== Metabolites in biofilm culture supernatant of Staphylococcus aureus NRS77 ==

Staphylococcus aureus strain NRS77 was grown as a biofilm in PVC 96-well plates in LB broth with added glucose and MOPS buffer. The cell-free supernatant was collected, filter-sterilized, freeze-dried and profiled by liquid chromatography–mass spectrometry. Because this is spent medium, it holds leftover ingredients of the broth (tryptone and yeast extract) as well as compounds released or modified by the bacteria.

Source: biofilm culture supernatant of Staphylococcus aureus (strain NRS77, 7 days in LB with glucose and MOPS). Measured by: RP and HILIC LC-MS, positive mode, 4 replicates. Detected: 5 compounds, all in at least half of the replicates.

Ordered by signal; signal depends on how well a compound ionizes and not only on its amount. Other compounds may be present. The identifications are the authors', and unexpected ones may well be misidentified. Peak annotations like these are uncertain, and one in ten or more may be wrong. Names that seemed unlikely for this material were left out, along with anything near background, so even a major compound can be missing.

• Adenine
• N-Acetylornithine
• Val-Val
• cAMP
• Deoxycytidine

Adenine and N-acetylornithine rank highest, followed by the dipeptide Val-Val, cAMP and deoxycytidine, all nucleobase, nucleoside, nucleotide or amino-acid derived compounds. Any of these could come from the yeast extract and peptone in the broth as well as from bacterial metabolism or lysis, so their presence alone does not show that the bacteria secreted them.